## PI 16:0_20:4

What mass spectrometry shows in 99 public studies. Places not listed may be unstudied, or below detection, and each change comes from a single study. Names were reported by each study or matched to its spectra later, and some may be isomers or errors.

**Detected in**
blood plasma (Homo sapiens); 10 studies
liver (Mus musculus); 7 studies
blood serum (Homo sapiens); 6 studies
blood serum (Mus musculus); 5 studies
heart (Mus musculus); 4 studies
brain (Mus musculus); 3 studies
blood plasma (Mus musculus); 2 studies
colon contents (Mus musculus); 2 studies
skeletal muscle (Mus musculus); 2 studies
blood serum (Rattus norvegicus); 2 studies
liver (Canis lupus familiaris); 1 study
lung (Canis lupus familiaris); 1 study
lung (Canis lupus familiaris with Toxocara canis); 1 study
blood plasma (Capra hircus); 1 study
CHO-K1 cells (Cricetulus griseus); 1 study
blood serum (Gallus gallus); 1 study
blood (Homo sapiens); 1 study
nasal cavity (Homo sapiens); 1 study
colorectal tumor (Homo sapiens); 1 study
breast cancer xenograft (Homo sapiens with Mus musculus); 1 study
breast cancer xenograft (Homo sapiens with Mus musculus with Gallus gallus); 1 study
LIM1215 cells (Homo sapiens); 1 study
platelets (Homo sapiens); 1 study
NCI-H460 cells (Homo sapiens); 1 study
HEC-1-B cells (Homo sapiens); 1 study
breast milk (Homo sapiens); 1 study
tear fluid (Homo sapiens); 1 study
N/TERT-1 cells (Homo sapiens); 1 study
bronchial epithelial lining fluid (Homo sapiens); 1 study
saliva (Homo sapiens); 1 study
urine (Homo sapiens); 1 study
meningioma (Homo sapiens); 1 study
HepG2 cells (Homo sapiens); 1 study
OVCAR-8 cells (Homo sapiens); 1 study
786-O cells (Homo sapiens); 1 study
cerebral cortex (Homo sapiens); 1 study
corpus callosum (Homo sapiens); 1 study
breast cancer cell lines (Homo sapiens); 1 study
colon (Macaca fascicularis); 1 study
gastrocnemius muscle (Mus musculus); 1 study
embryonic fibroblasts (Mus musculus); 1 study
striatum (Mus musculus); 1 study
EO771 cells (Mus musculus); 1 study
tumor-associated macrophages (Mus musculus); 1 study
medial prefrontal cortex (Mus musculus); 1 study
skin wound (Mus musculus); 1 study
spleen B cells (Mus musculus); 1 study
skin (Mus musculus); 1 study
inguinal white adipose tissue (Mus musculus); 1 study
tear fluid (Mus musculus); 1 study
colon (Mus musculus); 1 study
C2C12 cells (Mus musculus); 1 study
hepatocytes (Mus musculus); 1 study
liver tumor (Mus musculus); 1 study
colorectal tumor (Mus musculus); 1 study
subcutaneous adipose tissue (Mus musculus); 1 study
epididymal white adipose tissue (Mus musculus); 1 study
CD8-positive T cells (Mus musculus); 1 study
embryonic stem cells (Mus musculus); 1 study
kidney (Mus musculus); 1 study
bone marrow-derived megakaryocytes (Mus musculus); 1 study
megakaryocytes (Mus musculus); 1 study
cerebral cortex (Mus musculus); 1 study
macrophages (Mus musculus); 1 study
retina (Mus musculus); 1 study
colon contents (Mus musculus with Trichinella spiralis); 1 study
hippocampus (Mus musculus); 1 study
skeletal muscle satellite cells (Ovis aries); 1 study
cardiomyocytes (Rattus norvegicus); 1 study
blood plasma (Sus scrofa); 1 study
backfat (Sus scrofa); 1 study
blood serum (Sus scrofa); 1 study
heart (Sus scrofa); 1 study
liver (Sus scrofa); 1 study
blubber (Tursiops truncatus); 1 study

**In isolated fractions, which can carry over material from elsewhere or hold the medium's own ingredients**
Huh7 cells, Golgi apparatus (Homo sapiens); 1 study
brain, synaptic junctions (Mus musculus); 1 study
brain, crude synaptosomal fraction (Rattus norvegicus); 1 study
brain, synaptosomes (Rattus norvegicus); 1 study
brain, synaptic junctions (Rattus norvegicus); 1 study

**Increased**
EDTA blood plasma of adults; transplant recipients at acute GvHD onset vs healthy sibling donors: 1.6-fold (n=12)
splenic CD8+ T cells from 8-week-old C57BL/6J mice, cultured in vitro; 24 h activation vs naive (0 h): 3.7-fold (n=3)
splenic CD8+ T cells from 8-week-old C57BL/6J mice, cultured in vitro; 48 h activation vs naive (0 h): 5.8-fold (n=3)
human HepG2 hepatoma cells; palmitate (0.25 mM, 24 h) vs untreated: 2.4-fold (n=3)
liver of adult male wild toad-headed lizards (Phrynocephalus vlangalii); high altitude (4250 m) vs low altitude (2960 m) population: 2.5-fold (n=10)
human tear fluid collected on Schirmer strips; dry eye disease vs healthy: 2.9-fold (n=3)

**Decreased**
human primary triple-negative breast cancer patient-derived xenograft tumour tissue; chick CAM engraftment vs ex vivo slice culture, day 9: 2-fold (n=3)
human primary triple-negative breast cancer patient-derived xenograft tumour tissue; day 9 vs day 2 of ex vivo slice culture: 2-fold (n=3)
colorectal tumours of AOM/DSS-treated female C57BL/6J mice; Peptostreptococcus stomatis vs no bacterial intervention: 9.1-fold (n=3)
SV40 large T-immortalized mouse embryonic fibroblasts; TOFA (8 h) vs DMSO: 2-fold (n=3)
SV40 large T-immortalized mouse embryonic fibroblasts; TOFA plus erastin vs erastin alone (8 h): 2.3-fold (n=3)
mouse EO771 breast cancer cells; palmitoleic acid (5 µM, 2 days) vs DMSO: 3-fold (n=3)
megakaryocytes from bone marrow of C57BL/6J mice; day 7 thrombopoietin culture vs freshly isolated day 0: 1.9-fold (n=3)